Rumen fluid metabolites in Hu lambs fed Ligilactobacillus salivarius KS1018 at high dose versus unsupplemented lambs, negative-ion LC-MS

Male Hu lambs received 1.5 × 10^9 CFU per day of Ligilactobacillus salivarius KS1018 for 56 days, or no probiotic. This lactic acid bacterium was isolated from the rumen of Duolang sheep, an indigenous Xinjiang breed. Rumen fluid was collected by orogastric tube before morning feeding and profiled by untargeted reversed-phase LC-MS in negative ion mode. Annotations are putative.

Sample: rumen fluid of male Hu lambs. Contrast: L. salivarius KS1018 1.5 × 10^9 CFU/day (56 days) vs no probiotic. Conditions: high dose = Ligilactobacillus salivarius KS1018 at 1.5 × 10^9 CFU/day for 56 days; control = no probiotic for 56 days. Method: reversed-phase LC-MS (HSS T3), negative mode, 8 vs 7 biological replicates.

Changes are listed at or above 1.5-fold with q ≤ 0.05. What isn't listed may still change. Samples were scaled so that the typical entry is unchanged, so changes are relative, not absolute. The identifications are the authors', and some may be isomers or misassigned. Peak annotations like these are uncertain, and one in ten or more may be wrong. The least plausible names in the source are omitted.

Of 90 compounds tested, 3 were higher and 9 lower in “high dose” than in “control”.

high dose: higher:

| metabolite | fold | same direction in |
| --- | --- | --- |
| LPG 18:1 | 2.2-fold | 8/8 |
| Dihydroferulic acid | 2-fold | 7/8 |
| LPE 18:2 | 1.8-fold | 8/8 |

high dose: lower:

| compound | fold | same direction in |
| --- | --- | --- |
| 3-Ureidopropionic acid | 12-fold | 8/8 |
| Pyrophosphate | 7.7-fold | 6/8 |
| Orotic acid | 4.8-fold | 8/8 |
| Riboflavin | 2.1-fold | 8/8 |
| 3-Hydroxybenzoic acid | 1.8-fold | 8/8 |
| Aspartic acid | 1.7-fold | 8/8 |
| N-Acetylphenylalanine | 1.6-fold | 8/8 |
| Phenylalanine | 1.6-fold | 7/8 |
| Xanthine | 1.5-fold | 8/8 |

Among the lower features are several linked to pyrimidine metabolism: 3-ureidopropionic acid, a uracil degradation product, and orotic acid, an intermediate of de novo pyrimidine synthesis. Phenylalanine, N-acetylphenylalanine and 3-hydroxybenzoic acid are also modestly lower. Rumen fluid composition varies between animals and with feed intake, so modest folds should be read with that in mind.